Metabolite changes in mung bean sour liquid after 24 h versus 1 h of fermentation (positive-mode LC-MS)

Mung bean sour liquid is a traditionally fermented Chinese food in which a community of lactic acid bacteria, including Lactobacillus and Lactococcus, ferments mung bean (Vigna radiata) material. Independent batches from a traditional workshop were fermented at cool ambient temperature (5-10 °C) and sampled at the start (1 h) and late stage (24 h). Metabolites in the liquid were profiled by untargeted reversed-phase LC-MS in positive ion mode.

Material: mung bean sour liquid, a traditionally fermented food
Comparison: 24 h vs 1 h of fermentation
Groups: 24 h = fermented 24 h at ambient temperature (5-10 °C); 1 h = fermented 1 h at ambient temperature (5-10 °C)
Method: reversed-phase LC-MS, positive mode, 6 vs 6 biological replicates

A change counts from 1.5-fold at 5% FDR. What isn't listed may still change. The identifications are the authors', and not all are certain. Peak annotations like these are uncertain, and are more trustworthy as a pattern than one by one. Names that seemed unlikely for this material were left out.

Of 45 compounds tested, 18 were higher and 10 lower in “24 h” than in “1 h”.

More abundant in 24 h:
Metabolite	Factor
Val-Phe	36x
Phe-Ile	31x
Phe-Lys	16x
Val-Arg	12x
Lys-Val	10x
Val-Ile	7.6x
His-Val	7.5x
Tyr-Leu	7.1x
Ile-Ile	5.3x
His-Leu	4.4x
13-HODE	3.4x
Ser-Leu	3x
Pro-Val	2.8x
Thr-Leu	2.7x
Ala-Leu	2.5x
9-OxoODE	2.4x
Gly-Leu	2.3x
LPC 18:0	2.1x

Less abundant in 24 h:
Compound	Factor
Adenine	22x
gamma-Glu-Cys	13x
Uracil	11x
Pyroglutamic acid	2.9x
Adenosine	2.7x
Glu-Phe	2.2x
gamma-Glu-Leu	2.1x
Pantothenic acid	2x
Glu-Trp	1.9x
PC 18:3_18:3	1.9x

By the late stage a broad set of dipeptides has accumulated, led by Val-Phe, Phe-Ile, Phe-Lys and Val-Arg, consistent with ongoing protein hydrolysis. On the falling side are the nucleobases adenine and uracil, along with γ-Glu-Cys, pyroglutamic acid, adenosine and pantothenic acid, compounds that fermenting bacteria can take up or convert. Peptide sequences are assigned from accurate mass and fragments, so the order of residues and Leu/Ile distinctions should be treated as provisional.